**Polar metabolites of Streptococcus pyogenes PS003 (M77) cells in RPMI 1640**

Streptococcus pyogenes (group A Streptococcus) strain PS003 is an emm77 clinical isolate. Cells grown overnight in brain heart infusion broth were pelleted, resuspended in RPMI 1640 medium, chilled in cold PBS, washed and extracted in methanol–water. Polar metabolites were measured by HILIC liquid chromatography–mass spectrometry in negative ion mode and identified against authentic standards.

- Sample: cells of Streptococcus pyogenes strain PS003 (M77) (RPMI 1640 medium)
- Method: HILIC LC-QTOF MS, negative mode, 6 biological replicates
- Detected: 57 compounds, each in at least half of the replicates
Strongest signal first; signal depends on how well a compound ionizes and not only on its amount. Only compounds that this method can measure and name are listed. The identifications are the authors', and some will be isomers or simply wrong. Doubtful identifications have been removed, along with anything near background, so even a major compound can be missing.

- Glutamic acid
- Aspartic acid
- 3-Phosphoglyceric acid
- Pyroglutamic acid
- Asparagine
- UDP-N-acetylglucosamine
- Phosphoenolpyruvic acid
- Stearic acid
- Glyceric acid
- Adenine
- Pantothenic acid
- Threonine
- Palmitic acid
- NADH
- UDP-galactose
- Fructose
- Histidine
- AMP
- Malic acid
- Orotic acid
- Proline
- Methionine
- Guanine
- Oleic acid
- Coenzyme A
- Cytidine
- Adenosine
- Myristic acid
- Uracil
- Phenylalanine
- Guanosine
- Uridine
- Glycine
- UDP
- Leucine
- UMP
- dUMP
- Thiamine pyrophosphate
- Tyrosine
- Serine
- GMP
- CMP
- ADP
- Succinic acid
- Valine
- Carbamoylaspartic acid
- 2-Oxoglutaric acid
- Glutathione
- Galactose
- Maltose
- Glucose
- Isoleucine
- Alanine
- Ribose 5-phosphate
- Ala-Gly
- dCMP
- Tryptophan

Glutamate and aspartate lead the list, followed by the glycolytic intermediate 3-phosphoglycerate; phosphoenolpyruvate also ranks high. UDP-N-acetylglucosamine, the nucleotide sugar that feeds peptidoglycan synthesis, also ranks high, as does pantothenate, the coenzyme A precursor.